Mevalonic acid

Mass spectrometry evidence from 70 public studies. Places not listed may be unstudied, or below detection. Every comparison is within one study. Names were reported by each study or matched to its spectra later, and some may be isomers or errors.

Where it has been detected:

• blood serum (Mus musculus)  8 studies
• feces (Mus musculus)  8 studies
• urine (Homo sapiens)  6 studies
• feces (Homo sapiens)  5 studies
• cecal contents (Mus musculus)  3 studies
• head (Drosophila melanogaster)  2 studies
• blood plasma (Homo sapiens)  2 studies
• cecal contents (Rattus norvegicus)  2 studies
• cultured cells (Staphylococcus aureus)  2 studies
• mycelium (Aspergillus fumigatus)  1 study
• rumen fluid (Bos taurus)  1 study
• cultured cells (Candida glabrata)  1 study
• rumen fluid (Capra hircus)  1 study
• whole body (Drosophila melanogaster)  1 study
• hemolymph (Drosophila melanogaster)  1 study
• cultured cells (Enterococcus faecalis)  1 study
• blood plasma (Equus caballus)  1 study
• feces (Felis catus)  1 study
• cecal contents (Gallus gallus)  1 study
• cecum (Gallus gallus)  1 study
• jejunal contents (Gallus gallus)  1 study
• cultured cells (Hannaella zeae)  1 study
• HCCLM3 cells (Homo sapiens)  1 study
• colostrum (Homo sapiens)  1 study
• blood serum (Homo sapiens)  1 study
• cultured cells (Komagataella phaffii)  1 study
• promastigotes (Leishmania donovani)  1 study
• forewing (Lycorma delicatula)  1 study
• colon (Macaca fascicularis)  1 study
• liver (Mus musculus)  1 study
• gut contents (Mus musculus)  1 study
• blood plasma (Mus musculus)  1 study
• fetal serum (Mus musculus)  1 study
• grain (Oryza sativa)  1 study
• blood serum (Rattus norvegicus)  1 study
• feces (Rhinolophus ferrumequinum)  1 study
• cultured cells (Saccharomyces cerevisiae)  1 study
• cultured cells (Streptococcus pneumoniae)  1 study
• blood serum (Sus scrofa)  1 study
• feces (Taeniopygia guttata)  1 study
• cultured cells (Trichosporon asahii)  1 study
• compost (microbial community with Agaricus bisporus)  1 study
• supragingival dental plaque (microbial community with Homo sapiens)  1 study
• hindgut (microbial community with Bombus terrestris)  1 study

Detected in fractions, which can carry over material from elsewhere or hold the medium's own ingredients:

• cultured cells, culture medium (Aspergillus fumigatus)  1 study
• cultured cells, culture medium (Enterococcus faecalis)  1 study
• Ect1/E6E7 cells, culture medium (Homo sapiens with Lactobacillus crispatus)  1 study
• End1/E6E7 cells, culture medium (Homo sapiens with Lactobacillus crispatus)  1 study
• VK2/E6E7 cells, culture medium (Homo sapiens with Lactobacillus crispatus)  1 study
• cultured cells, culture medium (Lactobacillus crispatus)  1 study
• cultured cells, culture medium (Morganella morganii)  1 study
• cultured cells, culture medium (Providencia stuartii)  1 study
• cultured cells, culture medium (Staphylococcus aureus)  1 study

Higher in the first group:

• calorie restriction in two meals (fasted overnight) vs ad libitum feeding (not fasted), in blood serum of 87-week-old female C57BL/6J mice: 1.6× (n=8)
• 4 h time-restricted feeding (fasted overnight) vs ad libitum feeding (not fasted), in blood serum of 87-week-old female C57BL/6J mice: 1.8× (n=7)
• 8 h time-restricted feeding (fasted overnight) vs ad libitum feeding (not fasted), in blood serum of 87-week-old female C57BL/6J mice: 1.7× (n=7)
• DSS-induced colitis vs normal control, in cecal contents of female C57BL/6N mice: 3.4× (n=6)
• zinc stress vs untreated, in Streptococcus pneumoniae D39 cells grown in chemically defined medium: 2× (n=6)
• fluconazole-resistant vs fluconazole-sensitive strain, both untreated, in Trichosporon asahii yeast cells cultured in YPD medium: 4.5× (n=6)
• live L. crispatus vs untreated, in culture supernatant of human THP-1 monocytic cells: 9.6× (n=3)

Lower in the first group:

• antibiotic treatment vs untreated, in feces of female C57BL/6J mice: 8.1× (n=8)